Title: 4-Methoxyglucobrassicin

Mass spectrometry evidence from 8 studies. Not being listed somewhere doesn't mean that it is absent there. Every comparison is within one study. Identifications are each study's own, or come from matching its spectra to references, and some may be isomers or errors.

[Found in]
- leaf (Arabidopsis thaliana); 2 studies
- root (Arabidopsis thaliana); 1 study
- leaf (Arabidopsis thaliana with Botrytis cinerea); 1 study
- whole plant (Arabidopsis thaliana); 1 study
- leaf (Arabidopsis thaliana with Pseudomonas syringae); 1 study
- seedling (Arabidopsis thaliana); 1 study
- flower (Arabidopsis thaliana); 1 study
- root (Brassica rapa); 1 study
- fermented vegetable (microbial community with Brassica napus with Allium chrysanthum); 1 study

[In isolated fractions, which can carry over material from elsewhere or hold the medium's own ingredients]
- root exudates (Brassica rapa); 1 study

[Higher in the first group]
- leaves of 5-6-week-old Arabidopsis thaliana plants; ino80 mutant vs wild type, 0 h after inoculation: 1.8× (n=6)
- leaves of 5-6-week-old Arabidopsis thaliana plants; ino80 mutant vs wild type, 6 h after Botrytis cinerea inoculation: 2.2× (n=6)
- leaves of 5-6-week-old Arabidopsis thaliana plants; ino80 mutant vs wild type, 12 h after Botrytis cinerea inoculation: 2.4× (n=6)

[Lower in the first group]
- Huang Suan fermented vegetable made from young rapeseed pods and Allium chrysanthum; fermentation day 5 vs day 0: 3.3× (n=3)
- Huang Suan fermented vegetable made from young rapeseed pods and Allium chrysanthum; fermentation day 10 vs day 0: 6.2× (n=3)
- Huang Suan fermented vegetable made from young rapeseed pods and Allium chrysanthum; fermentation day 15 vs day 0: 20× (n=3)
- Huang Suan fermented vegetable made from young rapeseed pods and Allium chrysanthum; fermentation day 20 vs day 0: 47× (n=3)
- rosette leaves of four-week-old Arabidopsis thaliana plants; P. syringae infection 12 h vs 0 h, Col-0: 3.7× (n=6)